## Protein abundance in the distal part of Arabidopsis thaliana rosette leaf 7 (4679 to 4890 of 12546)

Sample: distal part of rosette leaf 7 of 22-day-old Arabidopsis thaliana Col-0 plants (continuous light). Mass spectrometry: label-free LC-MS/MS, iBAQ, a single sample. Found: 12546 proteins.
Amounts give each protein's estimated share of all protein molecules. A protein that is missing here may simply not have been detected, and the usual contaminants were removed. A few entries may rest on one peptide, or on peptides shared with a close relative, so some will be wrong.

| symbol | name | abundance (ppm) |
| --- | --- | --- |
| LPPG | Lipid phosphate phosphatase gamma | 11 |
| UGE5 | UDP-glucose 4-epimerase 5 | 11 |
| AATP2 | ADP,ATP carrier protein 2, chloroplastic | 11 |
| UBC28 | Ubiquitin-conjugating enzyme E2 28 | 11 |
| FLOT1 | Flotillin-like protein 1 | 11 |
| At5g45160 | Protein ROOT HAIR DEFECTIVE 3 homolog 2 | 11 |
| At1g75510 | At1g75700 | 11 |
| AT5G50310 |  | 11 |
| INT1 | Inositol transporter 1 | 11 |
| TKL-2 | Transketolase-2, chloroplastic | 11 |
| CAR10 | Protein C2-DOMAIN ABA-RELATED 10 | 11 |
| HSP90-1 | Heat shock protein 90-1 | 11 |
| IMPA3 | Importin subunit alpha-3 | 11 |
| At1g05320 | Uncharacterized protein At1g05320 | 11 |
| ACA10 | Calcium-transporting ATPase 10, plasma membrane-type | 11 |
| At1g64880 | S5 DRBM domain-containing protein | 11 |
| ABC1K7 | Protein ACTIVITY OF BC1 COMPLEX KINASE 7, chloroplastic | 11 |
| GPT1 | Glucose-6-phosphate/phosphate translocator 1, chloroplastic | 11 |
| At1g15470 | Serine-threonine kinase receptor-associated protein | 11 |
| TPS5 | Alpha,alpha-trehalose-phosphate synthase [UDP-forming] 5 | 11 |
| At1g67750 | Probable pectate lyase 5 | 11 |
| REIL1 | Cytoplasmic 60S subunit biogenesis factor REI1 homolog 1 | 11 |
| At2g23200 | Probable receptor-like protein kinase At2g23200 | 11 |
| At3g05190 | Branched-chain-amino-acid aminotransferase-like protein 1 | 11 |
| REIL2 | Cytoplasmic 60S subunit biogenesis factor REI1 homolog 2 | 11 |
| At3g09210 | (thale cress) hypothetical protein | 11 |
| At2g23940 | Transmembrane protein | 11 |
| VPS35A | Vacuolar protein sorting-associated protein 35A | 11 |
| COR15A | Protein COLD-REGULATED 15A, chloroplastic | 11 |
| CDC73 | Protein CDC73 homolog | 11 |
| NRPB1 | DNA-directed RNA polymerase II subunit RPB1 | 11 |
| At3g57790 | Pectin lyase-like superfamily protein | 11 |
| At1g09920 | TRAF-type domain-containing protein | 11 |
| SK2 | Shikimate kinase 2, chloroplastic | 11 |
| GGT3 | Glutathione hydrolase 3 | 11 |
| At3g33530 | Transducin family protein / WD-40 repeat family protein | 11 |
| MES14 | Putative methylesterase 14, chloroplastic | 11 |
| APC1 | Calcium-dependent mitochondrial ATP-magnesium/phosphate carrier protein 1 | 11 |
| At5g38640 | Translation initiation factor eIF2B subunit delta | 11 |
| At3g25940 | DNA-directed RNA polymerase subunit | 11 |
| GAUT4 | Probable galacturonosyltransferase 4 | 11 |
| At3g16565 | Threonyl and alanyl tRNA synthetase second additional domain-containing protein | 11 |
| At5g19630 | Alpha/beta-Hydrolases superfamily protein | 11 |
| At3g15610 | Serine-threonine kinase receptor-associated protein | 11 |
| PHOX4 | Protein PHOX4 | 11 |
| C/VIF1 | Cell wall / vacuolar inhibitor of fructosidase 1 | 11 |
| ZFWD2 | Zinc finger CCCH domain-containing protein 63 | 11 |
| At5g56900 | Zinc finger CCCH domain-containing protein 64 | 11 |
| At1g61670 | Lung seven transmembrane receptor family protein | 11 |
| At4g16510 | YbaK/aminoacyl-tRNA synthetase-associated domain-containing protein | 11 |
| PCMP-H66 | Pentatricopeptide repeat-containing protein At2g15690, mitochondrial | 11 |
| ALAAT2 | Alanine aminotransferase 2, mitochondrial | 11 |
| YAO | U3 snoRNP-associated protein-like YAO | 11 |
| At2g35790 | (thale cress) hypothetical protein | 11 |
| GIP1 | GBF-interacting protein 1 | 11 |
| RBOHD | Respiratory burst oxidase homolog protein D | 11 |
| VPS9A | Vacuolar protein sorting-associated protein 9A | 11 |
| UGE4 | UDP-glucose 4-epimerase 4 | 11 |
| GALT6 | Hydroxyproline O-galactosyltransferase GALT6 | 11 |
| At1g05720 | Selenoprotein F | 11 |
| AT1G27540 |  | 11 |
| PHT4;4 | Ascorbate transporter, chloroplastic | 11 |
| PA200 | Proteasome activator subunit 4 | 11 |
| CBP60B | Calmodulin-binding protein 60 B | 11 |
| PROT2 | Proline transporter 2 | 11 |
| CTN | Splicing factor Cactin | 11 |
| PFD6 | Prefoldin subunit 6 | 11 |
| GRXC3 | Glutaredoxin-C3 | 11 |
| CTF2A |  | 11 |
| SC35 | Serine/arginine-rich splicing factor SC35 | 11 |
| CYP23 | Peptidyl-prolyl cis-trans isomerase CYP23 | 11 |
| ATARLB1 |  | 11 |
| IMP1B | Mitochondrial ATP-independent inner membrane protease subunit 2 | 11 |
| GPAT8 | Probable glycerol-3-phosphate acyltransferase 8 | 11 |
| At4g31080 | Lunapark zinc ribbon domain-containing protein | 11 |
| At5g26880 | AGL26 | 11 |
| COG6 | Conserved oligomeric Golgi complex subunit 6 | 11 |
| MRF2 | MA3 DOMAIN-CONTAINING TRANSLATION REGULATORY FACTOR 2 | 11 |
| RPN3B | 26S proteasome non-ATPase regulatory subunit 3 homolog B | 11 |
| AE7 | Protein AE7 | 10 |
| At3g12130 | Zinc finger CCCH domain-containing protein 36 | 10 |
| At3g22290 | Endoplasmic reticulum vesicle transporter protein | 10 |
| At1g48950 | Uncharacterized protein | 10 |
| RPS9M | Small ribosomal subunit protein uS9m | 10 |
| At1g15125 | S-adenosyl-L-methionine-dependent methyltransferases superfamily protein | 10 |
| SOBER1 | Carboxylesterase SOBER1 | 10 |
| UBP24 | Ubiquitin carboxyl-terminal hydrolase 24 | 10 |
| LSM4 | Sm-like protein LSM4 | 10 |
| GFA2 | Chaperone protein dnaJ GFA2, mitochondrial | 10 |
| At3g07790 | (thale cress) hypothetical protein | 10 |
| ORRM6 | Organelle RRM domain-containing protein 6, chloroplastic | 10 |
| At1g13730 | At1g13730 | 10 |
| PLP3B | Thioredoxin domain-containing protein PLP3B | 10 |
| At4g33740 | Myb-like protein X | 10 |
| HDA19 | Histone deacetylase 19 | 10 |
| AIR9 | 187-kDa microtubule-associated protein AIR9 | 10 |
| MRPL11 |  | 10 |
| At2g43235 | Phosphoribosylformylglycinamidine synthase | 10 |
| RPL27AC | Large ribosomal subunit protein uL15x | 10 |
| NUDT24 | Nudix hydrolase 24, chloroplastic | 10 |
| AT3G59820 |  | 10 |
| ECA2 | Calcium-transporting ATPase 2, endoplasmic reticulum-type | 10 |
| ZEU1 | Thymidylate kinase | 10 |
| AAE13 | Malonate--CoA ligase | 10 |
| PIN3 | Auxin efflux carrier component 3 | 10 |
| QUA2 | Probable pectin methyltransferase QUA2 | 10 |
| NOP2A | 25S rRNA (cytosine-C(5))-methyltransferase NOP2A | 10 |
| At5g57100 | Nucleotide-sugar uncharacterized transporter 1 | 10 |
| APY6 | Probable apyrase 6 | 10 |
| At2g04690 | Pyridoxamine 5'-phosphate oxidase family protein | 10 |
| At3g51980 | Nucleotide exchange factor Fes1 domain-containing protein | 10 |
| PDPK1 | 3-phosphoinositide-dependent protein kinase 1 | 10 |
| CBP20 | Nuclear cap-binding protein subunit 2 | 10 |
| CKS1 | Cyclin-dependent kinases regulatory subunit 1 | 10 |
| At4g01040 | Chitinase domain-containing protein 1 | 10 |
| MSSP1 | Monosaccharide-sensing protein 1 | 10 |
| SAC8 | Phosphoinositide phosphatase SAC8 | 10 |
| SF1 | Splicing factor-like protein 1 | 10 |
| LCAT1 | Lecithin-cholesterol acyltransferase-like 1 | 10 |
| WAK2 | Wall-associated receptor kinase 2 | 10 |
| At3g44190 | FAD/NAD(P)-binding oxidoreductase family protein | 10 |
| At2g25355 | Ribosomal RNA-processing protein 40 | 10 |
| At5g65685 | starch synthase | 10 |
| At5g24840 | tRNA (guanine-N(7)-)-methyltransferase | 10 |
| At2g37050 | Putative receptor-like protein kinase | 10 |
| SCL5 | Scarecrow-like protein 5 | 10 |
| ALKBH10B | RNA demethylase ALKBH10B | 10 |
| At4g13150 | Transmembrane protein | 10 |
| At2g25950 | PITH domain protein (DUF1000) | 10 |
| STL2 | Probable glycosyltransferase STELLO2 | 10 |
| XPT | Xylulose 5-phosphate/phosphate translocator, chloroplastic | 10 |
| CAMTA5 | Calmodulin-binding transcription activator 5 | 10 |
| At5g09390 | OCRE domain-containing protein | 10 |
| At3g28750 | Uncharacterized protein | 10 |
| TPS8 | Probable alpha,alpha-trehalose-phosphate synthase [UDP-forming] 8 | 10 |
| At1g23750 | F5O8.30 protein | 10 |
| At4g15770 | At4g15770 | 10 |
| FIP37 | FKBP12-interacting protein of 37 kDa | 10 |
| At4g16580 | Probable protein phosphatase 2C 55 | 10 |
| At3g16220 | Uncharacterized protein At3g16220 | 10 |
| RMD5 | Protein RMD5 homolog | 10 |
| At5g12410 | THUMP domain-containing protein | 10 |
| AT5G43310 |  | 10 |
| RAP | RAP domain-containing protein, chloroplastic | 10 |
| At5g04060 | Probable methyltransferase PMT7 | 10 |
| DEGP9 | Protease Do-like 9 | 10 |
| At3g28040 | Probably inactive leucine-rich repeat receptor-like protein kinase At3g28040 | 10 |
| UGT84A4 | UDP-glycosyltransferase 84A4 | 10 |
| NAC081 | Protein ATAF2 | 10 |
| RH24 | DEAD-box ATP-dependent RNA helicase 24 | 10 |
| ABCG19 | ABC transporter G family member 19 | 10 |
| UGT71B5 | UDP-glycosyltransferase 71B5 | 10 |
| B3GALT14 | Probable beta-1,3-galactosyltransferase 14 | 10 |
| At2g01630 | Glucan endo-1,3-beta-glucosidase 3 | 10 |
| ATJ13 | Chaperone protein dnaJ 13 | 10 |
| TOC132 | Translocase of chloroplast 132, chloroplastic | 10 |
| EMB506 | Ankyrin repeat domain-containing protein EMB506, chloroplastic | 10 |
| AT3G61980 |  | 10 |
| At5g10950 | Tudor/PWWP/MBT superfamily protein | 10 |
| At1g50920 | Nucleolar GTP-binding protein 1 | 10 |
| UBC1 | Ubiquitin-conjugating enzyme E2 1 | 10 |
| ERF1-3 | Eukaryotic peptide chain release factor subunit 1-3 | 10 |
| TOM2AH2 | Tetraspanin-18 | 10 |
| RABF2A | Ras-related protein RABF2a | 10 |
| At2g47250 | Probable pre-mRNA-splicing factor ATP-dependent RNA helicase DEAH3 | 10 |
| TGD4 | Protein TRIGALACTOSYLDIACYLGLYCEROL 4, chloroplastic | 10 |
| SD18 | Receptor-like serine/threonine-protein kinase SD1-8 | 10 |
| At4g18253 | Receptor Serine/Threonine kinase-like protein | 10 |
| At3g07140 | GPI transamidase component Gpi16 subunit family protein | 10 |
| At5g44730 | (thale cress) hypothetical protein | 10 |
| MFDX2 | Adrenodoxin-like protein 2, mitochondrial | 10 |
| At5g07860 | HXXXD-type acyl-transferase family protein | 10 |
| TFIIS | Transcription elongation factor TFIIS | 10 |
| RER1B | Protein RER1B | 10 |
| AT5G55210 |  | 10 |
| EBS | Chromatin remodeling protein EBS | 10 |
| SAE1A | SUMO-activating enzyme subunit 1A | 10 |
| At2g42320 | Uncharacterized protein At2g42320 | 10 |
| At1g65900 | Plant/protein | 10 |
| At4g12300 | Cytochrome P450 | 10 |
| ICDH | Peroxisomal isocitrate dehydrogenase [NADP] | 9.9 |
| ARAD1 | Probable arabinosyltransferase ARAD1 | 9.9 |
| UXS4 | UDP-glucuronic acid decarboxylase 4 | 9.9 |
| OFUT15 | O-fucosyltransferase 15 | 9.9 |
| CYP96A15 | Alkane hydroxylase MAH1 | 9.9 |
| At5g53180 | Polypyrimidine tract-binding protein homolog 2 | 9.9 |
| At2g22270 | Hematological/neurological-like protein | 9.9 |
| CYP76C1 | Cytochrome P450 76C1 | 9.9 |
| HISN5A | Imidazoleglycerol-phosphate dehydratase 1, chloroplastic | 9.9 |
| CPK4 | Calcium-dependent protein kinase 4 | 9.9 |
| At3g27500 | Cysteine/Histidine-rich C1 domain family protein | 9.9 |
| PEL1 | Protein PELOTA 1 | 9.9 |
| At1g26300 | BSD domain-containing protein | 9.9 |
| 4MMP | Metalloendoproteinase 4-MMP | 9.8 |
| At3g02510 | Regulator of chromosome condensation (RCC1) family protein | 9.8 |
| KIC | Calcium-binding protein KIC | 9.8 |
| At5g54855 | AT1g27100/T7N9_16 | 9.8 |
| At1g33680 | KH domain-containing protein | 9.8 |
| At5g41770 | Crooked neck protein, putative / cell cycle protein | 9.8 |
| RPN2B | 26S proteasome non-ATPase regulatory subunit 1 homolog B | 9.8 |
| TAF15B | Transcription initiation factor TFIID subunit 15b | 9.8 |
| EXPA13 | Expansin-A13 | 9.8 |
| VAMP722 | Vesicle-associated membrane protein 722 | 9.8 |
| CPK13 | Calcium-dependent protein kinase 13 | 9.8 |
| PCMP-E38 | Pentatricopeptide repeat-containing protein At5g66500, mitochondrial | 9.8 |
| IP5P3 | Type IV inositol polyphosphate 5-phosphatase 3 | 9.8 |
| At5g52580 | TBC1 domain family member 15 | 9.8 |
| AT1G25570 |  | 9.8 |
| PME21 | Probable pectinesterase/pectinesterase inhibitor 21 | 9.8 |
| HGL1 |  | 9.8 |
| At4g17085 | Membrane lipoprotein | 9.8 |
| URGT1 | UDP-rhamnose/UDP-galactose transporter 1 | 9.8 |